## GM3 18:1;O2/24:0

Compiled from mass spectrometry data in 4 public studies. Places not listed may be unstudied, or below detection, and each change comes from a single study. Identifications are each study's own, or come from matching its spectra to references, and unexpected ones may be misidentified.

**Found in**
• blood plasma (Homo sapiens) — 2 studies
• blood serum (Homo sapiens) — 1 study
• C2C12 cells (Mus musculus) — 1 study